Title: Plasma metabolites in obese cynomolgus monkeys with diet-induced NASH given DT-109 or vehicle

Obese male cynomolgus macaques prone to fatty liver disease were fed a NASH-inducing diet for 10 months. They then received either the tripeptide DT-109 (Gly-Gly-Leu) at 150 mg/kg/day or water by gavage for five more months while staying on the diet. DT-109 is thought to act by restoring glycine availability, which is depleted in NASH and feeds glutathione synthesis and bile acid conjugation. Plasma was profiled by untargeted reverse-phase LC-MS in negative ion mode.

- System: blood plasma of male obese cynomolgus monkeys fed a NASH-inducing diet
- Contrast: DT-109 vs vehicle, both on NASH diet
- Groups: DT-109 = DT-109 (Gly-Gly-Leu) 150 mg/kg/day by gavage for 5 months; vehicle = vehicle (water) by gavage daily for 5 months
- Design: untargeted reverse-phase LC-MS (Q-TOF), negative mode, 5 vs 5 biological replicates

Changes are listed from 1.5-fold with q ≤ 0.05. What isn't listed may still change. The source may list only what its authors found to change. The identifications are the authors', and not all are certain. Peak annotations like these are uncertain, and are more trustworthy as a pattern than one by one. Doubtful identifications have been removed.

Of 7 compounds tested, 1 was higher and 6 lower in “DT-109” than in “vehicle”.

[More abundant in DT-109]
metabolite	fold
PE 18:0_20:5	16x

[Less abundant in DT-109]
compound	fold
Chenodeoxycholic acid sulfate	26x
Glycolithocholic acid	7.1x
Glycodeoxycholic acid	6.3x
Dehydroepiandrosterone sulfate	3.5x
Docosahexaenoic acid	2.6x
Arachidonic acid	2x

Glycine-conjugated secondary bile acids (glycolithocholic and glycodeoxycholic acid) and sulfated chenodeoxycholic acid are lower after DT-109. Secondary bile acids are made from primary ones by gut bacteria, so this fits a shift in microbial bile acid metabolism. The compounds listed were already pre-selected as discriminating between groups, and their names come from untargeted database matching.